Title: Campesterol glucoside

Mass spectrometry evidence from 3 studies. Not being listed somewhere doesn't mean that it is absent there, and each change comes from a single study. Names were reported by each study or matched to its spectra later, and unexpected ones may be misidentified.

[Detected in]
- shoot (Arabidopsis thaliana) | 2 studies
- root (Arabidopsis thaliana) | 1 study
- seed (Arabidopsis thaliana) | 1 study